LPI 22:4

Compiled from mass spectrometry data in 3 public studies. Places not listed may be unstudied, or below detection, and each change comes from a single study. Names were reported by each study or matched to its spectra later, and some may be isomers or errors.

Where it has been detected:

  blood plasma (Homo sapiens) [1 study]
  breast cancer cell lines (Homo sapiens) [1 study]
  heart (Mus musculus) [1 study]